**Lipids detected in human plasma reference material NIST SRM 1950**

NIST SRM 1950 is a certified reference plasma pooled from many healthy adults and widely used to benchmark metabolomics and lipidomics methods. Here it was extracted with chloroform and methanol containing deuterated internal standards and analysed by reversed-phase liquid chromatography–tandem mass spectrometry in positive ion mode.

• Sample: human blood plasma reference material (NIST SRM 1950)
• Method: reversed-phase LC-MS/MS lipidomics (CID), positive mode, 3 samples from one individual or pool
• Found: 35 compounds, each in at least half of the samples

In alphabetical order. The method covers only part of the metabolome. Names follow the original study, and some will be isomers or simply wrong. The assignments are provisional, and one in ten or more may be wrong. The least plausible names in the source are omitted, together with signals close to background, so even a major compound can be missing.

• LPC 16:0
• LPC 20:3
• LPC 20:4
• LPC 20:5
• LPC 22:6
• PC 18:0_20:3
• PC 18:2_18:3
• PC O-16:0_16:0
• PC O-16:0_20:4
• PC O-16:1_18:1
• PC O-16:1_18:2
• PC O-16:1_20:4
• PC O-18:0_20:4
• PC O-18:1_20:4
• PC O-36:2
• PC O-38:6
• SM 18:2;O2/16:0
• TG 14:0_16:0_18:2
• TG 14:0_18:2_18:2
• TG 16:0_17:0_18:1
• TG 16:0_18:0_18:1
• TG 16:0_18:1_18:2
• TG 16:0_18:2_20:4
• TG 16:0_18:2_22:6
• TG 16:1_16:1_18:1
• TG 17:0_18:1_18:1
• TG 17:0_18:1_18:2
• TG 18:0_18:1_18:1
• TG 18:0_18:1_18:2
• TG 18:0_18:2_20:4
• TG 18:1_18:1_18:2
• TG 18:1_18:2_18:2
• TG 18:1_18:2_20:1
• TG 18:1_18:2_20:4
• TG 18:2_18:2_18:3

Triacylglycerols carried by plasma lipoproteins make up much of the list, together with several ether-linked phosphatidylcholines and polyunsaturated lysophosphatidylcholines. The list holds only lipids that passed strict annotation, so it is not a full plasma lipid profile. The replicates are technical repeats of one pooled reference material, not separate individuals.